Metabolites in water-sprayed Nicotiana tabacum filler leaves used as a fermentation control

Tobacco filler leaves at 30% moisture were sprayed with sterile water as the uninoculated control in a solid-state fermentation study. Parallel leaves received the bacterium Enterobacter hormaechei. Extracts were derivatized (methoximation and silylation) and profiled by gas chromatography–time-of-flight mass spectrometry.

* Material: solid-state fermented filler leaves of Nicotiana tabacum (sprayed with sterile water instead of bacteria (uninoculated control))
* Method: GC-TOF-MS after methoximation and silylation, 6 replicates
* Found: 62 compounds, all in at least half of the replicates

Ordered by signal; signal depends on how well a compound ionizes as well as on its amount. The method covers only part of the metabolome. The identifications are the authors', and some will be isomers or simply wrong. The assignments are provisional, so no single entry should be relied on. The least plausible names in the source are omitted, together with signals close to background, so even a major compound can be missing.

* Proline
* Fructose
* Hexose
* Malic acid
* Pyroglutamic acid
* Threonic acid
* Malonic acid
* Alanine
* Cryptochlorogenic acid
* Palmitic acid
* myo-Inositol
* Glucose
* Methionine
* Quinic acid
* Glyceric acid
* Glycerol
* Lactic acid
* Succinic acid
* Galactinol
* Phosphate
* Glycolic acid
* FA 18:3
* Maltose
* Caffeic acid
* Fumaric acid
* Aspartic acid
* Ethanolamine
* alpha-Tocopherol
* Citric acid
* Galactosylglycerol
* Phenylalanine
* Tyrosine
* Linoleic acid
* Dehydroascorbic acid
* Arabinose
* 1-Kestose
* Xylose
* Glutamine
* Nicotinic acid
* Valine
* Shikimic acid
* Glutamic acid
* Pyruvic acid
* Inosine
* Ascorbic acid
* Threonine
* Oxalic acid
* Glycerophosphoric acid
* Scopoletin
* 4-Hydroxybenzoic acid
* Stearic acid
* Protocatechuic acid
* Galacturonic acid
* Uridine
* Pantothenic acid
* Isoleucine
* Campesterol
* beta-Alanine
* Serine
* Uracil
* Fructose 6-phosphate
* Glycine

Proline, fructose and malic acid lead the list, which fits cured tobacco leaf. Cryptochlorogenic acid, caffeic acid and scopoletin are phenylpropanoid-pathway compounds typical of Nicotiana, and quinic acid is the acid part of chlorogenic acids. The sampling time of this control relative to the fermentation is not clearly stated.